## Metabolites in hemolymph plasma of Pacific white shrimp (Litopenaeus vannamei) after control dsRNA and saline injection, positive ion mode

This control group of Pacific white shrimp was injected with a non-targeting double-stranded RNA (against green fluorescent protein) and later with sterile saline. Plasma was obtained by collecting hemolymph into cold EDTA and spinning out hemocytes and bacteria, then analysed by untargeted reverse-phase LC-MS/MS in positive ion mode. Samples are pools of hemolymph from several shrimp.

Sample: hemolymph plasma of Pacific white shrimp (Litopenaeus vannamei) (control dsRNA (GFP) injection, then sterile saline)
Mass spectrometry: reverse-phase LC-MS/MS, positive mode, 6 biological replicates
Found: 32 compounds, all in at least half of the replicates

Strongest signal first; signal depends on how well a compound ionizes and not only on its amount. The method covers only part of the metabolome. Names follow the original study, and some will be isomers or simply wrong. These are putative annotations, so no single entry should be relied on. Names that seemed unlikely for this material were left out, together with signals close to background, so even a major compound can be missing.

| rank | molecule |
| --- | --- |
| 1 | PC 16:0_20:5 |
| 2 | PC 18:0_20:4 |
| 3 | Betaine |
| 4 | Sphinganine |
| 5 | LPC 16:0 |
| 6 | LPC 18:1 |
| 7 | Hypoxanthine |
| 8 | LPC 18:2 |
| 9 | Trigonelline |
| 10 | Inosine |
| 11 | N-Acetylalanine |
| 12 | Arginine |
| 13 | Proline |
| 14 | N6,N6,N6-Trimethyllysine |
| 15 | Carnitine |
| 16 | Guanine |
| 17 | Pro-Thr |
| 18 | Glycerophosphocholine |
| 19 | Riboflavin |
| 20 | Guanosine |
| 21 | Pantothenic acid |
| 22 | Trimethylamine N-oxide |
| 23 | CAR 2:0 |
| 24 | Uracil |
| 25 | Pyroglutamic acid |
| 26 | CAR 3:0 |
| 27 | Ser-Leu |
| 28 | Thymine |
| 29 | Ala-Leu |
| 30 | Phe-Gly |
| 31 | CAR 4:0 |
| 32 | Xanthine |

Besides polyunsaturated phosphatidylcholines, the list holds the small organic osmolytes glycine betaine, trigonelline and trimethylamine N-oxide, which marine invertebrates use to balance salt. Carnitine and short-chain acylcarnitines, purines such as hypoxanthine and inosine, and vitamins including riboflavin and pantothenic acid are also detected.